# Shoot lipids of Arabidopsis bzip60 mutant versus wild type on tunicamycin

Wild-type (Col-0) and bzip60-3 Arabidopsis seedlings were grown for 14 days in vitro on 100 ng/ml tunicamycin, which inhibits N-linked glycosylation in the ER and causes chronic ER stress. Shoots were harvested separately for untargeted lipidomics. bZIP60 is the transcription factor activated when IRE1 splices its mRNA during the unfolded protein response.

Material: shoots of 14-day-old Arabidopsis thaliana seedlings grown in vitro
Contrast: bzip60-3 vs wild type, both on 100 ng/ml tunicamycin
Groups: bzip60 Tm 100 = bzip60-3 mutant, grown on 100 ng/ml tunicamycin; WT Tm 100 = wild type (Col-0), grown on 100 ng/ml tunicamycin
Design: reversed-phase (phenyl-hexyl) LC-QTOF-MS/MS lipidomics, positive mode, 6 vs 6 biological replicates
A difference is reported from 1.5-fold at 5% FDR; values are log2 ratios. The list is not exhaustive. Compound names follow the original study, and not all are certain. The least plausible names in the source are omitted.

Of 102 compounds tested, 2 were higher and none lower in “bzip60 Tm 100” than in “WT Tm 100”.

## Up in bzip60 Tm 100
DG 16:3_18:2: +0.7; DG 16:3_18:3: +0.7.

The two higher species are diacylglycerols carrying a 16:3 chain, a fatty acid made by the plastid pathway in Arabidopsis leaves and found mainly in galactolipids. Both are modest increases. A similar rise appears in ire1a ire1b double mutants on tunicamycin.